# Metabolites detected in goat rumen fluid by positive-mode LC-MS

Rumen fluid was sampled from male and female Zhongwei goats and extracted with cold methanol for untargeted reversed-phase LC-MS in positive ion mode. The rumen hosts a dense microbial community that breaks down plant feed, so its fluid holds diet-derived compounds, microbial metabolites and host-derived molecules together.

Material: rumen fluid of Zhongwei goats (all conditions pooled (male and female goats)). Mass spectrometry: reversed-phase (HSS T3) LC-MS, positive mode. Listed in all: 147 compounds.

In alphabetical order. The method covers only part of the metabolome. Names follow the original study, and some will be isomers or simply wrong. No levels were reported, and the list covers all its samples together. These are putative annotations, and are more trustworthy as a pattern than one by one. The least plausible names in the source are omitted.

* 1-Methyladenosine
* 2-Methylpropanamine
* 5-Aminovaleric acid betaine
* Adenine
* Ala-Leu
* Ala-Phe
* Ala-Pro
* Ala-Val
* AMP
* Asn-Leu
* Asn-Phe
* Asn-Tyr
* Asp-Ile
* Asp-Phe
* Asp-Val
* Aspartic acid
* Butyrylglycine
* CAR 2:0
* CAR 3:0
* CAR 4:0
* Choline
* CMP
* Cyclo(Leu-Pro)
* Cytidine
* Cytosine
* Daidzein
* dAMP
* Deoxycarnitine
* Deoxyguanosine
* Ferulic acid
* Gln-Ile
* Gln-Tyr
* Glu-Ala
* Glu-Ile
* Glu-Met
* Glu-Phe
* Glu-Trp
* Glu-Tyr
* Glu-Val
* Glucosamine 6-phosphate
* Glucose 1-phosphate
* Glutamic acid
* Glutarylcarnitine
* Gly-Leu
* Gly-Met
* Gly-Phe
* Gly-Pro
* Gly-Tyr
* Gly-Val
* GMP
* His-Leu
* His-Phe
* His-Val
* Histamine
* Histidine
* Hypoxanthine
* Ile-Ala
* Ile-Arg
* Ile-Asn
* Ile-Asp
* Ile-Ile
* Ile-Met
* Ile-Phe
* Ile-Pro
* Ile-Thr
* Ile-Tyr
* Ile-Val
* Indole-3-acetic acid
* Indole-3-propionic acid
* Indolelactic acid
* Inosine
* Isoamylamine
* Kynurenic acid
* Leu-Gly
* Leu-Leu
* Leu-Ser
* Linoleic acid
* LPC 14:0
* LPC 15:0
* LPC 16:0
* LPC 18:1
* LPC 18:2
* LPC 18:3
* LPE 14:0
* LPE 16:1
* LPE 18:2
* Lysine
* Maltose
* Methionine
* Methionine sulfoxide
* MG 18:1
* N-Acetylglutamic acid
* N-Acetylleucine
* N-Acetyllysine
* N-Acetylmethionine
* N-Acetylmuramic acid
* N-Acetylproline
* N-Acetylputrescine
* N2,N2-Dimethylguanosine
* N6-Acetyllysine
* Pantothenic acid
* Phe-Asn
* Phe-Asp
* Phe-Glu
* Phe-Phe
* Phe-Pro
* Phe-Ser
* Phe-Thr
* Phe-Val
* Phenethylamine
* Phenylacetylglycine
* Pheophorbide A
* Pro-Pro
* Pro-Val
* Proline
* Riboflavin
* Ser-Ile
* Ser-Leu
* Ser-Phe
* Ser-Pro
* Ser-Val
* Serine
* Spermidine
* Sphinganine
* Sphingosine
* Thr-Leu
* Thr-Met
* Thr-Phe
* Thr-Pro
* Thr-Thr
* Thr-Val
* Thymidine
* Tryptamine
* Tyr-Glu
* Tyr-Gly
* Tyramine
* Tyrosine
* UMP
* Uracil
* Urocanic acid
* Val-Glu
* Val-Leu
* Val-Phe
* Val-Pro
* Val-Val
* Valine
* Xanthine

Many entries are short peptides and free amino acids, consistent with microbial breakdown of dietary protein, alongside amines formed by amino acid decarboxylation such as tyramine, phenethylamine, tryptamine, histamine and isoamylamine. Feed-derived plant compounds appear too, including ferulic acid, the soy isoflavone daidzein and the chlorophyll breakdown product pheophorbide A, while N-acetylmuramic acid is a bacterial cell wall component. Leucine and isoleucine are isobaric, so dipeptide assignments involving them are tentative.